Title: PE O-36:6

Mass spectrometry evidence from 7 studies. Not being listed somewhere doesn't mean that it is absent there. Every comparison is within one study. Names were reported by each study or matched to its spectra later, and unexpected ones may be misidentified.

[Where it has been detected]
blood serum (Homo sapiens)  2 studies
neuroblastoma PDX-derived organoid cells (Homo sapiens)  1 study
esophageal squamous cell carcinoma cells (Homo sapiens)  1 study
brain (Mus musculus)  1 study
brown adipose tissue (Mus musculus)  1 study
ovary (Mytilus edulis)  1 study
testis (Mytilus edulis)  1 study